**Polar metabolites in liver of rats fed a normal diet (HILIC, negative ion mode)**

Livers were taken from rats kept on a standard chow diet, the reference group in a study of a high-fat diet and the lactic acid bacterium Pediococcus acidilactici YH-15. Tissue was extracted with cold methanol, acetonitrile and water, and polar metabolites were separated by hydrophilic interaction chromatography with negative-ion Orbitrap detection. Untargeted annotation gives the presence of compounds, not their absolute amounts.

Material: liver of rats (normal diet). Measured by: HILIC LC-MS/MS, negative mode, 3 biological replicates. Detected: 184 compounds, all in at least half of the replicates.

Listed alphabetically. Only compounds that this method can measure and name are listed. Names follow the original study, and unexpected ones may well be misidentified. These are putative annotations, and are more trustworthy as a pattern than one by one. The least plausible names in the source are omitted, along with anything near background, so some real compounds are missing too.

- 1,5-Anhydroglucitol
- 1-Methylguanosine
- 13-HODE
- 2-Aminoadipic acid
- 2-Aminobutyric acid
- 2-Hydroxy-3-methylbutyric acid
- 2-Hydroxybutyric acid
- 2-Hydroxyglutaric acid
- 2-Oxoadipic acid
- 2-Oxobutanoic acid
- 2-Oxoglutaric acid
- 3,4-Dihydroxyphenylacetic acid
- 3-Hydroxybutyric acid
- 4-Acetamidobutanoic acid
- 4-Hydroxyphenylacetic acid
- 5-Aminolevulinic acid
- 5-Aminopentanoic acid
- 5-Hydroxytryptophan
- 5-Methyluridine
- Acetylglycine
- Adenosine
- Adenylosuccinic acid
- ADP
- Ala-Ala
- Ala-Asp
- Ala-Gln
- Ala-Glu
- Ala-Gly
- Ala-His
- Ala-Ile
- Alanine
- Allantoin
- alpha-Linolenic acid
- Anthranilic acid
- Arachidonic acid
- Asn-Asp
- Asn-Ile
- Asp-Pro
- Asparagine
- Benzoic acid
- beta-Alanine
- beta-Muricholic acid
- Biliverdin
- Biopterin
- Capric acid
- Caproic acid
- Capryloylglycine
- CDP-ethanolamine
- Cholesterol sulfate
- Citric acid
- Citrulline
- CMP-N-acetylneuraminic acid
- Creatine
- Creatinine
- Cysteinesulfinic acid
- Deoxycholic acid
- Deoxyguanosine
- Deoxyinosine
- Deoxyuridine
- Dihydroxyacetone phosphate
- EPA
- FA 20:1
- FA 20:2
- FA 20:3
- FA 22:4
- FA 22:6
- FAD
- Fructose 1,6-bisphosphate
- Fumaric acid
- GABA
- gamma-Glu-Gln
- gamma-Glu-Glu
- gamma-Glu-Leu
- GDP-mannose
- Gln-Asn
- Gln-Asp
- Gln-Gln
- Gln-Thr
- Glucose 6-phosphate
- Glucuronic acid
- Glutamic acid
- Glutamine
- Glutathione disulfide
- Glyceric acid
- Glycerol 3-phosphate
- Glycerophosphoethanolamine
- Glycocholic acid
- Glycodeoxycholic acid
- Glycolic acid
- Guanosine
- Heptadecanoic acid
- Hexanoylglycine
- Hippuric acid
- Hydroxyisocaproic acid
- Hydroxyphenyllactic acid
- Hypotaurine
- Hypoxanthine
- IMP
- Indolelactic acid
- Indoxyl sulfate
- Isethionic acid
- Isobutyric acid
- Isovaleric acid
- Isovalerylglycine
- Ketoleucine
- Kynurenic acid
- Lactic acid
- Lauric acid
- Leu-Ile
- LPA 16:0
- LPE 18:0
- LPE 18:2
- LPE 20:4
- LPE P-18:0
- LPE P-18:1
- LPG 16:0
- LPG 18:1
- LPS 18:0
- LPS 18:1
- Malic acid
- Malonic acid
- Maltose
- Methylmalonic acid
- myo-Inositol
- Myristic acid
- N-Acetylalanine
- N-Acetylaspartic acid
- N-Acetylglucosamine
- N-Acetylglucosamine 6-phosphate
- N-Acetylglutamic acid
- N-Acetylneuraminic acid
- N-Glycolylneuraminic acid
- NAD+
- Nicotinamide
- Oleic acid
- Oxalic acid
- Palmitic acid
- Palmitoleic acid
- Pantetheine
- Pantothenic acid
- PE 16:0_16:1
- PE 16:0_18:1
- PE 18:0_20:3
- PE 18:1_20:4
- PE P-16:0/20:4
- PE P-16:0/22:6
- Pentadecanoic acid
- PG 16:0_18:1
- PG 16:0_18:2
- Phe-Leu
- Phe-Pro
- Phe-Val
- Phenol sulfate
- Phenylacetylglycine
- Phenyllactic acid
- Phenylpropionylglycine
- Pipecolic acid
- Pro-Ala
- Pro-Gly
- Pro-Ile
- Pro-Leu
- Proline
- PS 18:0_20:3
- Pseudouridine
- Pyroglutamic acid
- Pyrophosphate
- Pyruvic acid
- Sedoheptulose 7-phosphate
- Serine
- SM 32:1;O2
- Succinic acid
- Succinyladenosine
- Taurine
- Tauro-beta-muricholic acid
- Taurocholic acid
- Taurolithocholic acid
- Threonic acid
- Thymine
- UDP-glucose
- UDP-N-acetylglucosamine
- Uracil
- Valine
- Xanthine
- Xanthosine

The list covers central liver metabolism, including citric acid cycle acids, glycolytic and pentose phosphate intermediates, nucleotide sugars such as UDP-glucose and UDP-N-acetylglucosamine, and the urea-cycle intermediate citrulline. Bile acids include taurine-conjugated muricholic acid, which is characteristic of rodents, as well as glycine conjugates. Indoxyl sulfate, phenol sulfate and hippuric acid are host conjugates of compounds made by gut bacteria.